Negative-mode lipid species in normally developing mouse retina at postnatal day 12

Retinas were taken from C57BL/6J mouse pups raised in room air and collected at postnatal day 12, the age when oxygen-induced retinopathy pups return from hyperoxia. Lipids were extracted with a chloroform-based method and analysed by reverse-phase liquid chromatography–mass spectrometry in negative ion mode. This mode favours phospholipids, sphingolipids and free fatty acids.

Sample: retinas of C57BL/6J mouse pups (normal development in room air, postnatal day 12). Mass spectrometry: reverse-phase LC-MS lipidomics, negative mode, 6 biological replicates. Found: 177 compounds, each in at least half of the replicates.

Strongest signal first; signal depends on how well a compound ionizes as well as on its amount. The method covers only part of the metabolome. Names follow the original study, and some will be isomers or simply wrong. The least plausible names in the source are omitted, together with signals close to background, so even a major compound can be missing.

  PE 18:0_22:6
  Stearic acid
  PC 16:0_18:1
  PE 18:0_20:4
  Palmitic acid
  PC 16:0_16:0
  PE 16:0_22:6
  PE P-16:0/22:6
  PC 16:0_18:0
  PC 14:0_18:1
  PI 18:0_20:4
  PE P-18:0/22:6
  PE P-18:1/20:4
  PE 18:1_22:5
  PC 16:0_22:6
  PC 18:0_18:1
  FA 22:6
  PC 14:0_16:0
  PE P-16:0/20:4
  PE 18:1_22:6
  PC 18:0_22:6
  PE P-18:1/22:6
  PC 16:0_16:1
  FA 18:1
  FA 20:4
  PC 16:0_20:4
  PE P-18:0/20:4
  PC 18:0_20:4
  PE 16:0_22:4
  PC 16:0_18:2
  PE 18:0_18:1
  PS 18:0_22:6
  PE 18:0_22:5
  PE 16:0_18:1
  PE 18:1_20:4
  PE 22:6_22:6
  PE O-18:0/22:6
  PE 16:0_20:4
  PE 18:0_22:4
  PE O-16:0/22:6
  FA 16:1
  PE P-16:0/18:1
  PC 18:1_20:4
  PI 16:0_20:4
  PC 18:1_18:1
  PE P-18:0/22:4
  Cer 18:1;O2/16:0
  PE 18:0_18:2
  PI 18:1_20:4
  Myristic acid
  Cer 18:1;O2/18:0
  PC 22:6_22:6
  PE 18:0_20:3
  PE P-16:0/22:4
  PG 16:0_18:1
  SM 18:1;O2/16:0
  PC 16:0_20:3
  PC 18:1_18:2
  PE 22:4_22:6
  PC 18:1_22:6
  PE 16:0_22:5
  SM 18:1;O2/18:0
  PE P-18:1/22:5
  FA 18:2
  PC 14:0_16:1
  FA 22:4
  PS 22:6_22:6
  PC 14:0_18:2
  FA 17:1
  PS 18:0_20:4
  PE 18:1_18:1
  FA 22:5
  SM 18:1;O2/24:1
  LPC 16:0
  PC 22:6_36:6
  PE 20:4_22:6
  PC 16:1_18:1
  PE P-18:1/18:1
  PC 16:1_16:1
  PE 16:0_18:2
  SM 18:1;O2/22:0
  PC 15:0_16:0
  PC P-18:0/16:0
  PC 16:1_20:4
  PE 18:1_18:2
  PE P-18:0/22:5
  FA 20:3
  PE P-18:0/18:1
  PC 16:0_22:4
  PE 20:2_22:6
  Cer 18:1;O2/24:1
  PC 22:6_34:6
  PC 16:0_22:3
  PE 20:4_20:4
  PC 18:0_22:4
  PC 18:0_22:5
  PE 16:1_22:6
  SM 18:1;O2/20:0
  Cer 18:2;O2/18:0
  LPE 18:0
  PE P-18:2/22:6
  PC 16:1_22:6
  PE 16:0_22:3
  FA 20:2
  PC 20:4_22:6
  PC 16:0_18:3
  PC 18:1_20:1
  PE 18:2_22:6
  LPC 18:0
  PE P-18:0/24:5
  PE 18:0_22:3
  PE 22:5_22:6
  PE P-16:0/22:3
  PE P-18:0/20:3
  PG 16:0_20:2
  PC 18:0_20:3
  PC 18:0_20:2
  PC 16:0_20:0
  PC 14:0_22:6
  Cer 18:1;O2/20:0
  PE 20:3_22:6
  PC 20:4_36:6
  PC 22:6_34:5
  PE 18:0_20:2
  PC 18:1_20:0
  PE 22:6_24:6
  PC 16:1_18:2
  PE 18:0_24:6
  PC 16:0_24:6
  PE 22:6_24:4
  PE 16:1_20:4
  SM 18:1;O2/22:1
  PC 18:2_20:4
  PC 22:6_36:5
  PE 16:0_16:1
  PE 16:0_16:0
  PC 18:0_20:1
  PC 20:4_20:4
  PC 18:2_22:6
  Cer 18:1;O2/22:0
  PC 18:1_20:3
  FA 20:1
  PC 16:0_36:6
  PE P-18:0/24:4
  CL 16:1_18:1_18:1_18:1
  PC 22:5_22:6
  PC 15:0_18:1
  CL 16:1_18:1_18:1_18:2
  PC 16:0_34:6
  FA 22:3
  PC 18:1_22:5
  CL 16:1_16:1_18:1_18:1
  SM 18:1;O2/18:1
  PC 22:6_32:6
  PI 16:0_22:6
  PE 16:1_18:1
  Cer 18:2;O2/24:1
  CL 16:0_16:0_18:1_18:1
  PC 18:1_34:6
  PG 18:0_20:4
  PI 18:0_22:6
  PC 20:4_34:6
  FA 14:1
  PI 18:0_20:3
  PC 18:1_36:6
  CL 18:1_18:1_18:1_18:2
  CL 16:0_16:0_18:1_20:2
  FA 18:3
  CL 16:0_16:1_18:1_18:1
  PG 16:0_20:4
  CL 16:1_18:1_18:1_20:4
  CL 18:1_18:1_18:1_18:1
  SM 18:0;O2/18:0
  PC 22:6_38:6
  PC 22:6_24:6
  FA 20:5
  PC 20:4_34:5

Phosphatidylethanolamines carrying docosahexaenoic acid (22:6) rank near the top, as do 22:6-containing ethanolamine plasmalogens. This fits the DHA-rich membranes of photoreceptor outer segments. Phosphatidylcholines that pair 22:6 with very-long-chain polyunsaturated chains (32:6, 34:6, 36:6), a feature typical of retina, are also detected.